# Small molecules in Pseudarthrobacter oxydans culture supernatant, positive-mode LC-MS

Pseudarthrobacter oxydans strain BS20 was grown alone in tryptic soy broth at 27 °C for three days as one member of a candidate two-strain rhizosphere community. Cell-free supernatant was extracted and profiled by untargeted reverse-phase LC-MS in positive ion mode. What is measured reflects both bacterial excretion and residual broth components from casein and soy digests.

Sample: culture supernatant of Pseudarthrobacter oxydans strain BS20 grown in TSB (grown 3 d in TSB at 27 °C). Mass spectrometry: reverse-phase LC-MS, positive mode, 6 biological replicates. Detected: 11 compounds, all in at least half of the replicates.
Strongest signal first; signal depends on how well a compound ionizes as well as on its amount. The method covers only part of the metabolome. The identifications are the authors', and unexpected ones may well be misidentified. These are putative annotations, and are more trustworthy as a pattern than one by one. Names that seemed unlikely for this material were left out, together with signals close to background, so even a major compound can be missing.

1. Phe-Glu
2. Glu-Leu
3. Pantothenic acid
4. Anthranilic acid
5. N-Acetylcadaverine
6. Tyr-Glu
7. Indole-3-carboxaldehyde
8. Thymine
9. Indole-3-acetic acid
10. Urocanic acid
11. Indolelactic acid

Two glutamate-containing dipeptides (Phe-Glu, Glu-Leu) head the list, alongside pantothenic acid; a third, Tyr-Glu, ranks lower. Several tryptophan-derived indoles are detected at lower levels: indole-3-carboxaldehyde, indole-3-acetic acid and indolelactic acid. Anthranilic acid is also present.